## PS 18:0_20:4

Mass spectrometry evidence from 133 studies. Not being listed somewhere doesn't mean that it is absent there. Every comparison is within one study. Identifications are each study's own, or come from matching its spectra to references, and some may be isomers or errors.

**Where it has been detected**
- liver (Mus musculus); 16 studies
- heart (Mus musculus); 7 studies
- brain (Mus musculus); 7 studies
- blood plasma (Homo sapiens); 4 studies
- colon (Mus musculus); 3 studies
- blood serum (Mus musculus); 3 studies
- HCT116 cells (Homo sapiens); 2 studies
- MDA-MB-231 cells (Homo sapiens); 2 studies
- gastrocnemius muscle (Mus musculus); 2 studies
- lung (Mus musculus); 2 studies
- striatum (Mus musculus); 2 studies
- skin (Mus musculus); 2 studies
- inguinal white adipose tissue (Mus musculus); 2 studies
- blood plasma (Mus musculus); 2 studies
- kidney (Mus musculus); 2 studies
- cerebral cortex (Mus musculus); 2 studies
- quadriceps muscle (Mus musculus); 2 studies
- blood serum (Rattus norvegicus); 2 studies
- mesenteric adipose tissue (Sus scrofa); 2 studies
- omental adipose tissue (Sus scrofa); 2 studies
- subcutaneous adipose tissue (Sus scrofa); 2 studies
- pericardial adipose tissue (Sus scrofa); 2 studies
- skin (Ahaetulla prasina); 1 study
- embryo (Anopheles gambiae); 1 study
- subcutaneous adipose tissue (Anser cygnoides); 1 study
- visceral adipose tissue (Anser cygnoides); 1 study
- milk (Bos grunniens); 1 study
- milk (Bos taurus); 1 study
- mammary epithelial cells (Bos taurus); 1 study
- milk (Bubalus bubalis); 1 study
- whole organism (Caenorhabditis elegans); 1 study
- milk (Camelus bactrianus); 1 study
- lung (Canis lupus familiaris); 1 study
- lung (Canis lupus familiaris with Toxocara canis); 1 study
- milk (Capra hircus); 1 study
- CHO-K1 cells (Cricetulus griseus); 1 study
- milk (Equus asinus); 1 study
- milk (Equus caballus); 1 study
- HL-60 cells (Homo sapiens); 1 study
- Huh7 cells (Homo sapiens); 1 study
- iPSC-derived brain organoids (Homo sapiens); 1 study
- colostrum (Homo sapiens); 1 study
- colorectal tumor (Homo sapiens); 1 study
- LIM1215 cells (Homo sapiens); 1 study
- stomach (Homo sapiens); 1 study
- platelets (Homo sapiens); 1 study
- NCI-H460 cells (Homo sapiens); 1 study
- HEC-1-B cells (Homo sapiens); 1 study
- left atrial appendage (Homo sapiens); 1 study
- skin fibroblasts (Homo sapiens); 1 study
- seminal plasma (Homo sapiens); 1 study
- bronchial epithelial lining fluid (Homo sapiens); 1 study
- sputum (Homo sapiens); 1 study
- Ramos cells (Homo sapiens); 1 study
- saliva (Homo sapiens); 1 study
- urine (Homo sapiens); 1 study
- B cells (Homo sapiens); 1 study
- B cells (Homo sapiens with Human gammaherpesvirus 4); 1 study
- breast milk (Homo sapiens); 1 study
- skin (Homo sapiens); 1 study
- patient-derived xenograft tumor (Homo sapiens with Mus musculus); 1 study
- breast tumor (Homo sapiens); 1 study
- leukocytes (Homo sapiens); 1 study
- meningioma (Homo sapiens); 1 study
- semen (Homo sapiens); 1 study
- MCF-7 cells (Homo sapiens); 1 study
- HepG2 cells (Homo sapiens); 1 study
- milk (Homo sapiens); 1 study
- glioblastoma xenograft (Homo sapiens with Mus musculus); 1 study
- regulatory T cells (Homo sapiens); 1 study
- OVCAR-8 cells (Homo sapiens); 1 study
- 786-O cells (Homo sapiens); 1 study
- cerebral cortex (Homo sapiens); 1 study
- pancreas (Homo sapiens); 1 study
- Panc 10.05 cells (Homo sapiens); 1 study
- colon (Macaca fascicularis); 1 study
- bone marrow mesenchymal stromal cells (Mus musculus); 1 study
- enthesis interstitial fluid (Mus musculus); 1 study
- EO771 cells (Mus musculus); 1 study
- cancer-associated adipocytes (Mus musculus); 1 study
- sperm (Mus musculus); 1 study
- hematopoietic stem cells (Mus musculus); 1 study
- bone marrow-derived osteoclasts (Mus musculus); 1 study
- medial prefrontal cortex (Mus musculus); 1 study
- skin wound (Mus musculus); 1 study
- spleen B cells (Mus musculus); 1 study
- 4T1 tumor (Mus musculus); 1 study
- MSIE cells (Mus musculus); 1 study
- C2C12 cells (Mus musculus); 1 study
- hepatocytes (Mus musculus); 1 study
- milk (Mus musculus); 1 study
- colon contents (Mus musculus); 1 study
- colon contents (Mus musculus with Toxoplasma gondii); 1 study
- subcutaneous adipose tissue (Mus musculus); 1 study
- lens (Mus musculus); 1 study
- epididymal white adipose tissue (Mus musculus); 1 study
- skeletal muscle (Mus musculus); 1 study
- visceral white adipose tissue (Mus musculus); 1 study
- embryonic stem cells (Mus musculus); 1 study
- prostate (Mus musculus); 1 study
- placenta (Mus musculus); 1 study
- fetal serum (Mus musculus); 1 study
- embryonic fibroblasts (Mus musculus); 1 study
- eye (Mus musculus); 1 study
- testis (Mus musculus); 1 study
- RAW264.7 cells (Mus musculus); 1 study
- gonadal white adipose tissue (Mus musculus); 1 study
- bone marrow-derived megakaryocytes (Mus musculus); 1 study
- megakaryocytes (Mus musculus); 1 study
- macrophages (Mus musculus); 1 study
- retina (Mus musculus); 1 study
- hippocampus (Mus musculus); 1 study
- longissimus dorsi muscle (Ovis aries); 1 study
- skeletal muscle satellite cells (Ovis aries); 1 study
- subcutaneous adipose tissue (Ovis aries); 1 study
- omental adipose tissue (Ovis aries); 1 study
- mesenteric adipose tissue (Ovis aries); 1 study
- retroperitoneal adipose tissue (Ovis aries); 1 study
- tail adipose tissue (Ovis aries); 1 study
- milk (Ovis aries); 1 study
- left ventricle (Papio anubis); 1 study
- blood plasma (Rattus norvegicus); 1 study
- cardiomyocytes (Rattus norvegicus); 1 study
- inguinal white adipose tissue (Rattus norvegicus); 1 study
- intestine (Seriola dumerili); 1 study
- blood serum (Sus scrofa); 1 study
- backfat (Sus scrofa); 1 study
- perivascular adipose tissue (Sus scrofa); 1 study
- bone marrow adipose tissue (Sus scrofa); 1 study
- epicardial adipose tissue (Sus scrofa); 1 study
- intermuscular adipose tissue (Sus scrofa); 1 study
- mammary adipose tissue (Sus scrofa); 1 study
- perirenal adipose tissue (Sus scrofa); 1 study
- spleen-associated adipose tissue (Sus scrofa); 1 study
- retroperitoneal adipose tissue (Sus scrofa); 1 study
- milk (Sus scrofa); 1 study
- liver (Sus scrofa); 1 study
- blubber (Tursiops truncatus); 1 study

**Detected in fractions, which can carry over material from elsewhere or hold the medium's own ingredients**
- glioblastoma stem cells, culture medium (Homo sapiens); 1 study
- glioblastoma stem cells, culture medium (Homo sapiens with Rattus norvegicus); 1 study
- adipocytes, culture medium (Homo sapiens); 1 study
- brain, synaptic junctions (Mus musculus); 1 study
- brain organoids, culture medium (Rattus norvegicus); 1 study
- brain, crude synaptosomal fraction (Rattus norvegicus); 1 study
- brain, synaptosomes (Rattus norvegicus); 1 study
- brain, synaptic junctions (Rattus norvegicus); 1 study

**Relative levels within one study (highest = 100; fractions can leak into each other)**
- Rattus norvegicus: fractions of brain: crude synaptosomal fraction 100, synaptic junctions 29, synaptosomes 23

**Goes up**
- liver of mice | high-fat diet vs control diet | 2.9x (n=3)
- megakaryocytes from bone marrow of C57BL/6J mice | day 7 thrombopoietin culture vs freshly isolated day 0 | 1.8x (n=3)
- human Ramos Burkitt lymphoma cells | BCR knockout vs wild type, both with oligomycin (1 µM overnight) | 1.9x (n=4)
- skeletal muscle of adult male C57BL/6J mice | high-fat diet vs standard diet, wild type | 1.5x (n=5)
- skin biopsies from the lower leg of older human adults | acute wound edge day 1 vs unwounded skin | 1.5x (n=13)
- skin biopsies from the lower leg of older human adults | chronic venous ulcer edge vs unwounded skin | 1.6x (n=9)
- abdominal subcutaneous adipose tissue of C57BL/6J mice | high-fat diet vs normal diet, both with vehicle | 2x (n=6)

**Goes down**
- backfat of finishing pigs | 30% DDGS diet vs control diet | 1.6x (n=6)
- mouse EO771 breast cancer cells | palmitoleic acid (5 µM, 2 days) vs DMSO | 1.5x (n=3)
- human HCT116 colorectal cancer cells | ECI2 overexpression vs negative control vector | 1.9x (n=3)
- liver of male C57BL/6J mice | carbon tetrachloride-induced acute liver injury vs olive oil control | 1.7x (n=7)
- liver of mice | methionine-choline deficient diet vs control diet | 6.5x (n=6)
- megakaryocytes from bone marrow of C57BL/6J mice | FSG67 vs DMSO vehicle, both 7 days with thrombopoietin | 2.3x (n=3)
- megakaryocytes from bone marrow of C57BL/6J mice | Triacsin C vs DMSO vehicle, both 7 days with thrombopoietin | 1.6x (n=3)
- seminal plasma of men | gonadotropin-treated idiopathic hypogonadotropic hypogonadism vs healthy | 2.9x (n=13)

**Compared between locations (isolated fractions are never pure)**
- Rattus norvegicus brain | synaptosomes vs crude synaptosomal fraction (P2) | 3.2x lower (n=8)
- Sus scrofa | epicardial vs abdominal subcutaneous adipose tissue, wild type | 11x higher (n=3)